Leaf metabolite changes in the Arabidopsis thaliana med16 mutant 24 h after Pseudomonas syringae DC3000 infiltration

MED16 is a tail-module subunit of Mediator, the co-regulator that links transcription factors to RNA polymerase II; the med16 (sfr6-2) T-DNA mutant in the Col-0 background is more susceptible to Pseudomonas syringae. Leaves of 5-week-old mutant plants were infiltrated with P. syringae pv. tomato DC3000 or 10 mM MgCl2 buffer and harvested after 24 h for negative-mode LC-MS profiling.

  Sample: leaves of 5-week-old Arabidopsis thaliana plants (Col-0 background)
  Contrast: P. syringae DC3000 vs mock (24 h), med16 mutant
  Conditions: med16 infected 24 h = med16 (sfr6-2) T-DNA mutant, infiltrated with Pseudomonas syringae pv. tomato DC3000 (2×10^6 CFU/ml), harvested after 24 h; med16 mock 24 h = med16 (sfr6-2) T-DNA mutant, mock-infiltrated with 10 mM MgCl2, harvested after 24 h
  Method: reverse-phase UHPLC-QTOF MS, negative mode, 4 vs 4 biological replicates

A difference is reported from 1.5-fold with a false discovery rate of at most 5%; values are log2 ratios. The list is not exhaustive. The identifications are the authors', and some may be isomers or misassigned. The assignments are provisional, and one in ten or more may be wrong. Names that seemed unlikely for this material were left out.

Of 33 compounds compared, 2 were higher and none lower in “med16 infected 24 h” than in “med16 mock 24 h”.

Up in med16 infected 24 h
(3,4,5,6-Tetrahydroxyoxan-2-yl)methyl 4-hydroxybenzoate: +1.8, 4/4 agree; Salicylic acid: +1.6, 4/4 agree.

Salicylic acid and a hexose ester of 4-hydroxybenzoic acid both rise. The buffer-treated replicates of this mutant vary considerably, which limits the power to detect smaller changes.